# Metabolites detected in colonic contents of Zuili Black pigs by negative-mode LC-MS

Colonic contents were collected at slaughter from 160-day-old Zuili Black pigs, an indigenous Chinese breed. The pigs had been chosen from a feeding cohort as the heaviest and lightest animals. Contents were extracted with aqueous methanol and analysed by reversed-phase LC-MS/MS in negative ion mode. The study was interested in phenylacetic acid, which gut bacteria such as Limosilactobacillus reuteri can make from phenylalanine.

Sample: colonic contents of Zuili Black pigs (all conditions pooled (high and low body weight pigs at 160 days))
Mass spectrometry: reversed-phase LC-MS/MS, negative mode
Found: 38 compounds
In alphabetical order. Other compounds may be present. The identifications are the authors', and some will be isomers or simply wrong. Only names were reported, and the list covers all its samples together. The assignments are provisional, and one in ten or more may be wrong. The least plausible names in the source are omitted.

3-Hydroxybutyric acid
5-Heptadecylresorcinol
5-Hydroxyindoleacetic acid
5-Nonadecylresorcinol
9,10,13-TriHOME
Ala-Pro
Arachidonic acid
Deoxyadenosine
Deoxyinosine
Glutaric acid
Glycerophosphocholine
Guanosine
His-Pro
Inosine
Kynurenic acid
LPC 15:0
LPC 16:0
LPC 17:0
LPC 18:1
LPC 20:4
LPE 18:0
LPI 18:0
LPI 18:1
Malic acid
N-Acetylneuraminic acid
N-Glycolylneuraminic acid
Nicotinic acid
Phe-Pro
Phenylacetic acid
Phenylalanine
Pro-Phe
Proline
Pyridoxine
Riboflavin
Tryptophan
Tyr-Pro
Urobilinogen
Xanthurenic acid

The names reflect several sources at once. The alkylresorcinols (heptadecyl- and nonadecylresorcinol) are phenolic lipids from cereal bran in the feed, and the lysophospholipids and sialic acids come mainly from the host. N-glycolylneuraminic acid fits pigs, which make this sialic acid. Urobilinogen is formed when gut bacteria reduce bilirubin, and phenylacetic acid appears alongside its precursor phenylalanine and several proline-containing dipeptides left over from protein digestion.